# Positive-ion LC-MS metabolite survey of feces from control Sprague-Dawley rats

Fresh fecal pellets were collected from male Sprague-Dawley rats given only the olive-oil vehicle by gavage. These rats were the untreated controls in a study of alpha-naphthyl isothiocyanate-induced cholestasis. Metabolites were extracted in methanol–water and profiled by untargeted reversed-phase LC-MS in positive ion mode.

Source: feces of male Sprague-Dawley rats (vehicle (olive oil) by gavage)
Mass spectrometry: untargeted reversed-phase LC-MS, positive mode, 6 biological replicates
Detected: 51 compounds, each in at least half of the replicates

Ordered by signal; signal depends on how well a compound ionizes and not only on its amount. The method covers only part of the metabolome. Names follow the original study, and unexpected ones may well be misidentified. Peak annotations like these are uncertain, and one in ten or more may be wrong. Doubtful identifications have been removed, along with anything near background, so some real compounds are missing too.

Isoleucine
Deoxycholic acid
13-HODE
Glutamic acid
MG 18:2
Pantothenic acid
Proline
Oleamide
N-Acetylneuraminic acid
Citrulline
12,13-DiHOME
LPE 16:0
Cholic acid
Valine
Uracil
LPC 16:0
Soyasaponin I
Glycocholic acid
4-Pyridoxic acid
MG 18:1
N-Acetyllysine
LPC 18:0
LPE 18:0
N-Acetylglutamic acid
Pyroglutamic acid
Urocanic acid
2-Aminobutyric acid
Gln-Leu
Cytosine
Pyridoxamine
Glycodeoxycholic acid
Indole-3-propionic acid
EPA
gamma-Glu-Leu
Histamine
Histidine
Oleoyl ethanolamide
Palmitoylethanolamide
Pipecolic acid
Glu-Leu
Indole-3-acetic acid
Ala-Phe
Stearoyl ethanolamide
MG 16:0
Tryptophol
LPC 14:0
Serotonin
LPE 16:1
N-Acetylphenylalanine
N-Acetyltyrosine
SPB 16:0;O2

Free amino acids (isoleucine, glutamic acid, proline), the secondary bile acid deoxycholic acid and oxidized linoleic acid products such as 13-HODE and 12,13-DiHOME are among the most intense signals. Soyasaponin I most likely comes from soy in the chow.